Polar metabolites of LPS-stimulated mouse bone marrow-derived dendritic cells in standard serum medium

Mouse bone marrow cells were grown with GM-CSF into dendritic cells, then stimulated with bacterial lipopolysaccharide (LPS) for a day in RPMI-based medium with ordinary fetal bovine serum. Polar metabolites in the washed cells were measured with a targeted hydrophilic-interaction LC-MS panel. LPS is a strong activator of dendritic cells and switches on inflammatory programmes, including nitric oxide production in GM-CSF-derived cultures.

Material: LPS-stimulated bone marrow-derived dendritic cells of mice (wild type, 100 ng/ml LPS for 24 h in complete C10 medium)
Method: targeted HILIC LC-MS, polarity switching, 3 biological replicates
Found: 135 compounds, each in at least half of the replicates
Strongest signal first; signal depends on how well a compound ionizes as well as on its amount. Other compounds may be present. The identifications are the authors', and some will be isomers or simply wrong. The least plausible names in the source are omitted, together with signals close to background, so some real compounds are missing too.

Glutamine
Citrulline
Creatine
Leucine or Isoleucine
Glutathione
Proline
Lactic acid
Glutamic acid
Aspartic acid
Phenylalanine
ATP
Histidine
S-Adenosylmethionine
Asparagine
Inositol
Methionine
Pyroglutamic acid
ADP
Palmitic acid
CAR 2:0
Malic acid
Hydroxyproline
Phosphocholine
Sorbitol
Nicotinamide
Arginine
Tyrosine
Ornithine
AMP
Tryptophan
Glucuronic acid
Fructose 1,6-bisphosphate
5'-Methylthioadenosine
Choline
Carnitine
Cytidine
Phosphoethanolamine
Valine
Phosphate
Creatinine
Uracil
Xanthine
Lysine
UDP-N-acetylglucosamine
Uric acid
Hypoxanthine
UDP
Homocysteine
UDP-glucose
UTP
Serine
Threonine
Pantothenic acid
UMP
IMP
Phosphoserine
Phosphocreatine
Aconitic acid
NAD+
Alanine
GTP
Glucose 6-phosphate or Fructose 6-phosphate
CDP-ethanolamine
Succinic acid
GABA
2-Hydroxyglutaric acid
PC 34:2
GDP
Orotidine
Fumaric acid
Acetylcholine
Glutathione disulfide
Glucosamine
CTP
3-Phosphoglyceric acid
Argininosuccinic acid
Glucose
CDP
Pyrophosphate
Glyceraldehyde 3-phosphate
Inosine
Sedoheptulose 7-phosphate
Pipecolic acid
N-Acetylglucosamine
GMP
Glycerol 3-phosphate
Glycine
4-Hydroxyphenyllactic acid
CMP
Orotic acid
PRPP
Cytosine
CDP-choline
Ribose 5-phosphate
Fructose
Deoxycytidine
Adenine
Thymine
NADP+
2-Oxoglutaric acid
Thymidine
PC 38:4
Dihydroxyacetone phosphate
Acetyl-CoA
dCTP
N-Acetylglucosamine 6-phosphate
dCDP
Carbamoylaspartic acid
Coenzyme A
Phosphoenolpyruvic acid
Cystathionine
Glucosamine 6-phosphate
dGDP
NADH
gamma-Glu-Cys
Ascorbic acid
2-Aminobutyric acid
dCMP
Cysteine
Ribose
dAMP
Dihydroorotic acid
HMG-CoA
Pyruvic acid
Dimethylglycine
Deoxyguanosine
Glycerol
Folic acid
dTMP
Succinyl-CoA
Propionyl-CoA
2-Oxoadipic acid
Isobutyryl-CoA
Acetoacetyl-CoA
Malonyl-CoA

High citrulline fits nitric oxide synthase activity in LPS-activated cells, since citrulline is its co-product. Hydroxyproline and some other compounds are also ingredients of RPMI medium, so part of their signal may come from the culture medium rather than cellular metabolism.